Polar metabolites of mature Chenopodium quinoa seeds across field-grown cultivars

Mature seeds of a large quinoa cultivar panel grown in one field season were ground whole. The polar phase of a methyl-tert-butyl-ether/methanol/water extraction was analysed by reverse-phase LC-MS in positive mode, and compounds were matched to an in-house library of reference standards. Quinoa grain is valued for its protein and essential amino acids.

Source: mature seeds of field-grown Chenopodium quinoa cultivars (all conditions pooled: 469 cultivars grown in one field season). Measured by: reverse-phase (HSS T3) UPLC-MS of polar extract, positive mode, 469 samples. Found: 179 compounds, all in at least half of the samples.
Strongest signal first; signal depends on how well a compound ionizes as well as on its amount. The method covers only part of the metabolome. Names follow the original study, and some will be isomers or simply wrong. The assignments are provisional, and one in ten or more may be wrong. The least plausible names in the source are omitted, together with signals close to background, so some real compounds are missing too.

- Betaine
- Phenylalanine
- Adenine
- Tyrosine
- Glutamic acid
- Proline
- Arginine
- Pyroglutamic acid
- Allantoin
- Leucine
- Isoleucine
- Quercetin 3-O-glucoside-7-O-rhamnoside
- Valine
- Methionine
- Guanosine
- Sucrose
- Glutamine
- N6,N6,N6-Trimethyllysine
- Nicotinic acid
- Citric acid
- Lysine
- Aspartic acid
- Raffinose
- Histidine
- Maltotetraose
- 4-Guanidinobutanoic acid
- Gluconolactone
- Hypoxanthine
- Pipecolic acid
- Threonine
- Sphinganine
- Ferulic acid
- Carnitine
- 2-Aminoadipic acid
- Val-Glu
- Saccharopine
- Quercetin 3,7-dirhamnoside
- Serine
- Methionine sulfoxide
- S-Adenosylhomocysteine
- Glu-Glu
- N-Acetylglucosamine
- Glycerol 3-phosphate
- Pyridoxal
- Ile-Asp
- Gly-Pro
- Val-Asp
- Glu-Leu
- Val-Ala
- Inosine
- Isoquercitrin
- Riboflavin
- Thr-Val
- Azelaic acid
- Gly-Ile
- Val-Leu
- Thr-Leu
- Val-Gly
- Ser-Pro
- Gly-Trp
- Phe-Glu
- Arg-Phe
- Indole-3-acetyl-aspartic acid
- Thr-Ile
- Glu-Ile
- Ser-Val
- Thymidine
- Gly-Val
- Arg-Val
- Nicotinamide
- Pro-Glu
- Ile-Leu
- Asp-Pro
- Ile-Phe
- Ala-Leu
- Ile-Val
- Val-Ile
- Ile-Ser
- Adenosine
- Thr-Phe
- Asn-Ile
- Ser-Ile
- Ile-Asn
- Val-Phe
- Asp-Val
- Glu-Trp
- Pyridoxine
- Ornithine
- Ile-Gln
- Tyr-Gln
- AMP
- 5-Methylcytosine
- Leu-Ala
- Ala-Val
- Ile-Ala
- Val-Asn
- 4-Hydroxycinnamic acid
- Lys-Gly
- His-Trp
- Ile-Ile
- Ala-Ile
- Deoxyadenosine
- Gly-Ala
- Trp-Glu
- Lys-Phe
- Pro-Ala
- Gln-Leu
- Asn-Pro
- Asn-Val
- Tyr-Val
- Trp-Asp
- Sinapic acid
- CAR 2:0
- Ala-Phe
- Leu-Ile
- Leu-Thr
- Phe-Gly
- Tyr-Asn
- Phe-Val
- Phe-Thr
- Thr-Trp
- Homogentisic acid
- ADP
- Tyr-Ser
- Leu-Asn
- Ile-Arg
- Val-Tyr
- Ile-Thr
- Lys-Pro
- Gly-Met
- Phe-Gln
- Aminopimelic acid
- Pro-Val
- Tyr-Ile
- UMP
- Lys-Trp
- Leu-Tyr
- Pro-Ile
- NADP+
- Suberic acid
- Phe-Ala
- Asn-Phe
- Thr-Met
- Gln-Trp
- Val-Met
- Phe-Ile
- Ala-Met
- Sinapaldehyde
- Ile-Trp
- Ala-Trp
- Tyr-Arg
- Pro-Tyr
- Phe-Phe
- Pro-Phe
- Tyr-Phe
- Met-Arg
- Tyr-Met
- N-Acetylaspartic acid
- Ile-Pro
- N-Acetylphenylalanine
- Phe-Arg
- Quercetin 3-O-rutinoside 7-O-rhamnoside
- Pro-Met
- Phe-Tyr
- Tyr-Tyr
- Trp-Arg
- Met-Gly
- Ile-Met
- Leu-Met
- Trp-Thr
- Anthranilic acid
- Lys-Met
- N-Acetyltryptophan
- Tyr-Lys
- Cytidine 3'-monophosphate
- Glu-Pro
- Met-Phe
- Coniferyl aldehyde
- Indolelactic acid

Glycine betaine, an osmoprotectant that amaranth-family plants accumulate, gives by far the strongest signal. Free amino acids, adenine, allantoin and a quercetin glycoside follow. Many dipeptides appear further down. Ionization efficiency differs widely between compounds, so intensities rank signals, not amounts.